Title: Metabolite changes in Streptococcus pyogenes 5448 after exposure to human serum versus RPMI 1640

Strain 5448 is an invasive M1T1 isolate of Streptococcus pyogenes, a cause of sepsis. Cells from an overnight brain heart infusion culture were pelleted and resuspended for about two hours either in pooled human serum, which mimics the bloodstream, or in RPMI 1640 cell-culture medium. Washed cells were extracted and analysed by targeted GC-MS/MS.

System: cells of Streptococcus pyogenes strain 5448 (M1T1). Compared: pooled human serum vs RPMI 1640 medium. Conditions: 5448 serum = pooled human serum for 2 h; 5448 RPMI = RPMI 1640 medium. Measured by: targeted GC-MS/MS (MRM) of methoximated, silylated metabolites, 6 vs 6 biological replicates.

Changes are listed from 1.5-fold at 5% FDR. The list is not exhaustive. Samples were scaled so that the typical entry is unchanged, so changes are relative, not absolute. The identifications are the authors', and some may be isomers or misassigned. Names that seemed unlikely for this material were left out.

Of 53 compounds compared, 3 were higher and 15 lower in “5448 serum” than in “5448 RPMI”.

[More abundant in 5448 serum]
Molecule	Fold
Mannose 6-phosphate	11x
Lysine	5.2x
Malic acid	2.3x

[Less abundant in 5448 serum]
Metabolite	Fold
Phosphoenolpyruvic acid	45x
2-Phosphoglyceric acid	36x
3-Phosphoglyceric acid	23x
Threonine	9.7x
Pantothenic acid	7.5x
Asparagine	7x
Proline	5.8x
Thymine	5.1x
Adenine	3.7x
Ribose	3.2x
Uridine	3.2x
Serine	2.5x
Isoleucine	2.4x
Pyruvic acid	2.2x
Methionine	2.1x

The strongest drops after serum exposure are in the lower glycolytic intermediates phosphoenolpyruvate, 2-phosphoglyceric acid and 3-phosphoglyceric acid. Several amino acids, including threonine, asparagine, proline and serine, are also lower. The two media differ in their sugar and amino acid content, so part of this pattern reflects the nutrients available rather than a regulated response alone.